# Plasma metabolites of older Han Chinese women by positive-mode HILIC LC-MS

Blood plasma was collected from older Han Chinese women in a community cohort of elderly adults in western China, recruited to study sarcopenia, the age-related loss of muscle mass and strength. Polar metabolites were extracted with cold methanol and profiled untargeted by hydrophilic interaction chromatography with positive-mode mass spectrometry. The study's focus, sarcosine (N-methylglycine), is an intermediate of choline and glycine methylation metabolism.

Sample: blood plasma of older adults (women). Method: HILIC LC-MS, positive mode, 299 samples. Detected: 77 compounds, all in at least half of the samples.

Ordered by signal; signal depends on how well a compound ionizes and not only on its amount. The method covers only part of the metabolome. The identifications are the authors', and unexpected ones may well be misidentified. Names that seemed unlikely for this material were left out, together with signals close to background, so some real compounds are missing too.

Betaine; LPC 16:0; Choline; Carnitine; Creatinine; LPC 18:2; LPC 18:0; LPC 18:1; CAR 2:0; Arginine; CAR 10:0; Creatine; ADMA; CAR 10:1.
Proline; Glutamine; CAR 3:0; Leucine; CAR 18:1; Hypoxanthine; N6,N6,N6-Trimethyllysine; CAR 14:1; CAR 8:0; Phenylalanine; Ornithine; CAR 12:1; LPC 14:0; Isoleucine.
CAR 18:2; Trimethylamine N-oxide; CAR 12:0; Deoxycarnitine; Valine; CAR 16:0; CAR 4:0; CAR 14:2; CAR 6:0; Pipecolic acid; Trigonelline; LPC 17:0; Alanine; Tryptophan.
CAR 16:1; 1-Methylnicotinamide; Cystine; Nicotinamide; Threonine; CAR 14:0; CAR 18:0; 1-Methyladenosine; Urocanic acid; N1-Acetylspermidine; Citrulline; Pantothenic acid; Methionine; 4-Hydroxyproline.
Glutamic acid; Serine; Asparagine; Gly-Pro; 7-Methylguanine; N-Acetylornithine; Ala-Ala; Kynurenine; N-Acetylputrescine; 3-Hydroxyisovalerylcarnitine; Sarcosine; Oleoyl ethanolamide; 4-Pyridoxic acid; Tiglylglycine.
Ala-Pro; N-Acetyltryptophan; Methionine sulfoxide; Kynurenic acid; Xanthurenic acid; 4-Guanidinobutanoic acid; Glu-Phe.

Quaternary amines and choline-derived compounds top the ranking: betaine, choline, carnitine and lysophosphatidylcholines, together with creatinine and a long series of acylcarnitines from acetyl- to C18 species. Sarcosine is detected but ranks low. Positive-mode ionization strongly favours permanently charged amines, so intensity ranks across classes do not reflect concentrations.